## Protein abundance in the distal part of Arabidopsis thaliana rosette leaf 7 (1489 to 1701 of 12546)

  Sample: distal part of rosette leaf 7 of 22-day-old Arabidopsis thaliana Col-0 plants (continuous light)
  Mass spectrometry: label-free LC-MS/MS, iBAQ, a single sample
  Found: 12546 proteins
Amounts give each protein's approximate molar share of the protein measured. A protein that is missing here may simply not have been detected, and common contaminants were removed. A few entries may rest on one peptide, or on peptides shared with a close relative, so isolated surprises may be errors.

Rank	Gene name	Description	Amount (ppm)
1489	At4g24350	Phosphorylase superfamily protein	94
1490	PMD2	Peroxisomal and mitochondrial division factor 2	94
1491	PAB	Protein IN CHLOROPLAST ATPASE BIOGENESIS, chloroplastic	94
1492	STN7	Serine/threonine-protein kinase STN7, chloroplastic	94
1493	RPN8A	26S proteasome non-ATPase regulatory subunit 7 homolog A	94
1494	SPS1	Sucrose-phosphate synthase 1	94
1495	PK	Pyridoxal kinase	94
1496	At5g04420	Acyl-CoA-binding domain-containing protein	94
1497	HEMA1	Glutamyl-tRNA reductase 1, chloroplastic	94
1498	At3g59840	Allyl alcohol dehydrogenase-like protein	93
1499	EIF(ISO)4E	Eukaryotic translation initiation factor isoform 4E	93
1500	MPC1	Mitochondrial pyruvate carrier 1	93
1501	At4g34950	Uncharacterized protein	93
1502	At5g66720	Probable protein phosphatase 2C 80	93
1503	HCF164	Thioredoxin-like protein HCF164, chloroplastic	93
1504	RGP4	Probable UDP-arabinopyranose mutase 4	93
1505	PAA1	Proteasome subunit alpha type-6-A	93
1506	SR34	Serine/arginine-rich-splicing factor SR34	93
1507	At1g30630	Coatomer subunit epsilon-1	93
1508	EIF6-2	Eukaryotic translation initiation factor 6-2	93
1509	ERDJ3B	DnaJ protein ERDJ3B	93
1510	RPL19B	Large ribosomal subunit protein eL19z	93
1511	MTACP2	Acyl carrier protein 2, mitochondrial	93
1512	SKL1	Probable inactive shikimate kinase like 1, chloroplastic	93
1513	RPN3A	26S proteasome non-ATPase regulatory subunit 3 homolog A	93
1514	GGPPS1	Heterodimeric geranylgeranyl pyrophosphate synthase large subunit 1, chloroplastic	92
1515	SOT17	Cytosolic sulfotransferase 17	92
1516	CER2	Protein ECERIFERUM 2	92
1517	At3g44620	acid phosphatase	92
1518	LIL3.1	Light-harvesting complex-like protein 3 isotype 1, chloroplastic	92
1519	At3g01520	Universal stress protein A-like protein	92
1520	UGT72B1	UDP-glycosyltransferase 72B1	92
1521	PER32	Peroxidase 32	92
1522	At4g17830	Acetylornithine deacetylase	92
1523	At4g31340	Uncharacterized protein At4g31340	92
1524	At4g24780	Probable pectate lyase 18	92
1525	EMB3004	Bifunctional 3-dehydroquinate dehydratase/shikimate dehydrogenase, chloroplastic	92
1526	EIF2B	Eukaryotic translation initiation factor 2 subunit beta	92
1527	ACT1		92
1528	PNSL3	Photosynthetic NDH subunit of lumenal location 3, chloroplastic	92
1529	NRP1	NAP1-related protein 1	92
1530	At3g07460	Transmembrane protein	92
1531	RH11	DEAD-box ATP-dependent RNA helicase 11	92
1532	PFP-ALPHA2	Pyrophosphate--fructose 6-phosphate 1-phosphotransferase subunit alpha 2	91
1533	RPS6A	Small ribosomal subunit protein eS6z	91
1534	At3g56460	Enoyl reductase (ER) domain-containing protein	91
1535	At3g12345	(thale cress) hypothetical protein	91
1536	ASB2	Anthranilate synthase beta subunit 2, chloroplastic	91
1537	At5g16010	3-oxo-5-alpha-steroid 4-dehydrogenase family protein	91
1538	HACL	2-hydroxyacyl-CoA lyase	91
1539	TRX2	Thioredoxin H2	91
1540	TATA	Sec-independent protein translocase protein TATA, chloroplastic	91
1541	FAX2	Protein FATTY ACID EXPORT 2, chloroplastic	91
1542	PPT1	Phosphoenolpyruvate/phosphate translocator 1, chloroplastic	91
1543	AT5G08540		90
1544	NIFS1	Cysteine desulfurase, mitochondrial	90
1545	RPP3A	Large ribosomal subunit protein P3z	90
1546	DRP2B	Dynamin-2B	90
1547	GGR	Heterodimeric geranylgeranyl pyrophosphate synthase small subunit, chloroplastic	90
1548	OST1B	Dolichyl-diphosphooligosaccharide--protein glycosyltransferase subunit 1B	90
1549	At1g64710	Alcohol dehydrogenase-like 4	90
1550	At1g26850	Probable methyltransferase PMT2	90
1551	PYR4	Dihydroorotase, mitochondrial	90
1552	SDH5	Succinate dehydrogenase subunit 5, mitochondrial	90
1553	MMT1	Methionine S-methyltransferase	90
1554	At2g25970	K Homology domain-containing protein	90
1555	AER	NADPH-dependent oxidoreductase 2-alkenal reductase	90
1556	At1g60420	Probable nucleoredoxin 1	89
1557	At1g12010	1-aminocyclopropane-1-carboxylate oxidase 3	89
1558	SCPL46	Serine carboxypeptidase-like 46	89
1559	MVD1	Diphosphomevalonate decarboxylase MVD1, peroxisomal	89
1560	At5g14590	Isocitrate dehydrogenase [NADP], chloroplastic/mitochondrial	89
1561	UGT74C1	UDP-glycosyltransferase 74C1	89
1562	At1g23130	At1g23130/T26J12_10	89
1563	XYLA	Xylose isomerase	89
1564	EDD1	Glycine--tRNA ligase, chloroplastic/mitochondrial 2	89
1565	ACLB-1	ATP-citrate synthase beta chain protein 1	89
1566	RPL35AB	Large ribosomal subunit protein eL33z	89
1567	At4g30220	Probable small nuclear ribonucleoprotein F	89
1568	ndhN	NAD(P)H-quinone oxidoreductase subunit N, chloroplastic	89
1569	At3g28220	AT3g28220/T19D11_3	88
1570	At1g78820	EP1-like glycoprotein 1	88
1571	WHY3	Single-stranded DNA-binding protein WHY3, chloroplastic	88
1572	RPS19C	Small ribosomal subunit protein eS19x	88
1573	At5g45170	Haloacid dehalogenase-like hydrolase (HAD) superfamily protein	88
1574	UBP13	Ubiquitin C-terminal hydrolase 13	88
1575	At3g57890	TBCC domain-containing protein 1	88
1576	ASNAP2	Alpha-soluble NSF attachment protein 2	88
1577	At1g33040	Nascent polypeptide-associated complex subunit alpha-like protein 5	88
1578	PRFB1	Peptide chain release factor PrfB1, chloroplastic	88
1579	RPL5B	Large ribosomal subunit protein uL18y	88
1580	MORF9	Multiple organellar RNA editing factor 9, chloroplastic	88
1581	KCR1	Very-long-chain 3-oxoacyl-CoA reductase 1	88
1582	At1g66130	NAD(P)-binding Rossmann-fold superfamily protein	88
1583	At2g33210	Chaperonin CPN60-like 1, mitochondrial	88
1584	APP1	Aminopeptidase P1	88
1585	At1g55450	S-adenosyl-L-methionine-dependent methyltransferases superfamily protein	87
1586	At3g22850	(thale cress) hypothetical protein	87
1587	LACS9	Long chain acyl-CoA synthetase 9, chloroplastic	87
1588	AT4G39960		87
1589	OPR1	12-oxophytodienoate reductase 1	87
1590	PHB1	Prohibitin-1, mitochondrial	87
1591	AP3BA	AP3-complex subunit beta-A	87
1592	At2g30695	peptidylprolyl isomerase	87
1593	At3g47560	Alpha/beta-Hydrolases superfamily protein	87
1594	At3g02200	Eukaryotic translation initiation factor 3 subunit M	87
1595	GGAT2	Glutamate--glyoxylate aminotransferase 2	86
1596	At2g43945	Cysteine sulfinate desulfinase/cysteine desulfurase and related enzymes	86
1597	rpl33	Large ribosomal subunit protein bL33c	86
1598	At2g32240	At2g32240/F22D22.1	86
1599	AT3G07720		86
1600	NAP1;1	Nucleosome assembly protein 1;1	86
1601	BAM5	Beta-amylase 5	86
1602	RBG8	Glycine-rich RNA-binding protein 8	86
1603	GLPK	Glycerol kinase	86
1604	NSF	Vesicle-fusing ATPase	86
1605	At1g54500	At1g54500/F20D21_31	86
1606	At1g60000	AT1G60000 protein	86
1607	ORP3C	Oxysterol-binding protein-related protein 3C	86
1608	ALY2	THO complex subunit 4B	86
1609	HDT3	Histone deacetylase HDT3	86
1610	At5g65840	Thioredoxin superfamily protein	86
1611	NSP2	Thiohydroximate-O-sulfate sulfur/sulfate-lyase (nitrile-forming) NSP2	86
1612	FDC2	Ferredoxin C 2, chloroplastic	86
1613	At1g12800	Uncharacterized protein At1g12800	85
1614	GGT1	Glutathione hydrolase 1	85
1615	MAP65-1	65-kDa microtubule-associated protein 1	85
1616	CPN10-1	10 kDa chaperonin 1, chloroplastic	85
1617	At5g26710	Glutamate--tRNA ligase, cytoplasmic	85
1618	GAMMACA1	Gamma carbonic anhydrase 1, mitochondrial	85
1619	AT5G13420		85
1620	XK2	Xylulose kinase 2	85
1621	RGGB	RGG repeats nuclear RNA binding protein B	84
1622	ECR	Very-long-chain enoyl-CoA reductase	84
1623	COX5B-2	Cytochrome c oxidase subunit 5b-2, mitochondrial	84
1624	sks4		84
1625	CYP79F1	Dihomomethionine N-hydroxylase	84
1626	ALDH10A9	Aminoaldehyde dehydrogenase ALDH10A9, peroxisomal	84
1627	APP2	Aminopeptidase P2	84
1628	GUN4	Tetrapyrrole-binding protein, chloroplastic	84
1629	CLPR2	ATP-dependent Clp protease proteolytic subunit-related protein 2, chloroplastic	84
1630	HIPP27	Heavy metal-associated isoprenylated plant protein 27	84
1631	SFR2	Galactolipid galactosyltransferase SFR2, chloroplastic	84
1632	PYR1	Abscisic acid receptor PYR1	84
1633	At2g03510	Expressed protein	84
1634	MAP2B	Methionine aminopeptidase 2B	84
1635	RPS21C	Small ribosomal subunit protein eS21y	83
1636	DXS	1-deoxy-D-xylulose-5-phosphate synthase, chloroplastic	83
1637	PPD2	PsbP domain-containing protein 2, chloroplastic	83
1638	ACX3	Acyl-coenzyme A oxidase 3, peroxisomal	83
1639	At1g33811	GDSL esterase/lipase At1g33811	83
1640	At1g21680	DPP6 N-terminal domain-like protein	83
1641	SAR1B	Small COPII coat GTPase SAR1B	83
1642	GPAT4	Glycerol-3-phosphate 2-O-acyltransferase 4	83
1643	SEC31B	Protein transport protein SEC31 homolog B	83
1644	At4g10320	Isoleucine--tRNA ligase, cytoplasmic	83
1645	HO1	Heme oxygenase 1, chloroplastic	83
1646	At2g17340	Damage-control phosphatase At2g17340	83
1647	HOP2	Hsp70-Hsp90 organizing protein 2	82
1648	AT3G47800		82
1649	AHA3	ATPase 3, plasma membrane-type	82
1650	KEA1	K(+) efflux antiporter 1, chloroplastic	82
1651	At1g63660	GMP synthase [glutamine-hydrolyzing]	82
1652	UVR8	Ultraviolet-B receptor UVR8	82
1653	At3g07010	Probable pectate lyase 8	82
1654	DSK2B	Ubiquitin domain-containing protein DSK2b	82
1655	PDIL5-2	Protein disulfide-isomerase 5-2	82
1656	RPT5A	26S proteasome regulatory subunit 6A homolog A	82
1657	At4g15545	Uncharacterized protein At4g15545	82
1658	CYS4	Cysteine proteinase inhibitor 4	82
1659	AT4G10060		82
1660	PBP1	PYK10-binding protein 1	82
1661	AT14A		81
1662	TGD2	Protein TRIGALACTOSYLDIACYLGLYCEROL 2, chloroplastic	81
1663	EXPA6	Expansin-A6	81
1664	RPN5A	26S proteasome non-ATPase regulatory subunit 12 homolog A	81
1665	PER31	Peroxidase 31	81
1666	ndhA	NAD(P)H-quinone oxidoreductase subunit 1, chloroplastic	81
1667	LACS8	Long chain acyl-CoA synthetase 8	81
1668	AHA11	ATPase 11, plasma membrane-type	81
1669	SUS1	Sucrose synthase 1	81
1670	At5g40450	Uncharacterized protein At5g40450	81
1671	At5g21060	Homoserine dehydrogenase	81
1672	RPL24B	Large ribosomal subunit protein eL24y	81
1673	APY2	Apyrase 2	81
1674	TSN2	Ribonuclease TUDOR 2	80
1675	At5g53140	Probable protein phosphatase 2C 76	80
1676	ADNT1	Mitochondrial adenine nucleotide transporter ADNT1	80
1677	JAL23	Jacalin-related lectin 23	80
1678	RGGC	RGG repeats nuclear RNA binding protein C	80
1679	BCA5	Beta carbonic anhydrase 5, chloroplastic	80
1680	UGT89C1	Flavonol 7-O-rhamnosyltransferase	80
1681	PAI1	N-(5'-phosphoribosyl)anthranilate isomerase 1, chloroplastic	80
1682	PHOT2	Phototropin-2	80
1683	DSP4	Phosphoglucan phosphatase DSP4, chloroplastic	80
1684	At3g13860	Chaperonin CPN60-like 2, mitochondrial	80
1685	LRX5	Leucine-rich repeat extensin-like protein 5	80
1686	GSTU27	Glutathione S-transferase U27	79
1687	At1g11930	Pyridoxal phosphate homeostasis protein	79
1688	NSP4	Thiohydroximate-O-sulfate sulfur/sulfate-lyase (nitrile-forming) NSP4	79
1689	At5g56420	F-box/FBD/LRR-repeat protein At5g56420	79
1690	IGPS	Indole-3-glycerol phosphate synthase, chloroplastic	79
1691	RHD3	Protein ROOT HAIR DEFECTIVE 3	79
1692	SEC23F	Protein transport protein SEC23 F	79
1693	RSZ22	Serine/arginine-rich splicing factor RSZ22	79
1694	At3g62360	Uncharacterized protein At3g62360	79
1695	DDI1	Protein DNA-DAMAGE INDUCIBLE 1	79
1696	AT4G23820		79
1697	PRP19B	Pre-mRNA-processing factor 19 homolog 2	79
1698	ALDH6B2	Methylmalonate-semialdehyde dehydrogenase [acylating], mitochondrial	79
1699	DRG1	Developmentally-regulated G-protein 1	79
1700	AT3G59870		79
1701	P2	NADP-dependent alkenal double bond reductase P2	79